== Oxylipin changes in LPS-stimulated chicken HD11 macrophages with Limosilactobacillus reuteri LR21 treatment ==

HD11 chicken macrophage-like cells were stimulated with lipopolysaccharide (LPS), with or without an additional treatment related to the probiotic gut bacterium Limosilactobacillus reuteri strain LR21. Arachidonic acid metabolites were then measured by targeted LC-MS/MS. Arachidonic acid is converted by cyclooxygenases into prostaglandins and thromboxanes, by lipoxygenases into HETEs, and by cytochrome P450 epoxygenases into epoxyeicosatrienoic acids (EETs). Soluble epoxide hydrolase then turns the EETs into dihydroxy products (DiHETrEs). The study asked whether LR21 shifts macrophage arachidonic acid metabolism toward the P450–EET branch.

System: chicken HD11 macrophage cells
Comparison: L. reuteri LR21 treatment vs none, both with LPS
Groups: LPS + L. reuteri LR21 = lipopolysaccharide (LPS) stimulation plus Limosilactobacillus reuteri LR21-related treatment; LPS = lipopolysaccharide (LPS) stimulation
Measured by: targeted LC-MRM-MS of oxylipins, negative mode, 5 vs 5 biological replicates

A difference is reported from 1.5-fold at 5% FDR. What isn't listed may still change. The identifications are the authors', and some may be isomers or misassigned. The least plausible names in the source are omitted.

Of 28 compounds tested, 6 were higher and 8 lower in “LPS + L. reuteri LR21” than in “LPS”.

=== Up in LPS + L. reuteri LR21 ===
{"Molecule": "14,15-DiHETrE", "Fold": "2800-fold", "Replicates agreeing": "5/5"}
{"Molecule": "14,15-EET", "Fold": "100-fold", "Replicates agreeing": "5/5"}
{"Molecule": "11,12-DiHETrE", "Fold": "13-fold", "Replicates agreeing": "5/5"}
{"Molecule": "8,9-DiHETrE", "Fold": "5-fold", "Replicates agreeing": "5/5"}
{"Molecule": "8,9-EET", "Fold": "2.4-fold", "Replicates agreeing": "5/5"}
{"Molecule": "11,12-EET", "Fold": "2.1-fold", "Replicates agreeing": "5/5"}

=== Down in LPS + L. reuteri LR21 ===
{"Name": "TXB2", "Fold": "9-fold", "Replicates agreeing": "5/5"}
{"Name": "11S-HETE", "Fold": "4.6-fold", "Replicates agreeing": "5/5"}
{"Name": "PGD2", "Fold": "3.5-fold", "Replicates agreeing": "4/5"}
{"Name": "15(S)-HETE", "Fold": "3-fold", "Replicates agreeing": "5/5"}
{"Name": "12-HHTrE", "Fold": "3-fold", "Replicates agreeing": "5/5"}
{"Name": "9-HODE", "Fold": "2.3-fold", "Replicates agreeing": "5/5"}
{"Name": "9-HETE", "Fold": "1.9-fold", "Replicates agreeing": "4/5"}
{"Name": "Coriolic acid", "Fold": "1.7-fold", "Replicates agreeing": "5/5"}

With LR21, the cytochrome P450 branch rises: the 8,9-, 11,12- and 14,15-EETs and their DiHETrE diols are higher, most strongly the 14,15 pair. Cyclooxygenase products (TXB2, PGD2, 12-HHTrE) and several HETEs fall, consistent with a less inflammatory eicosanoid output. The very largest folds probably involve metabolites close to the detection limit in LPS-only cells, so their size is less certain than their direction.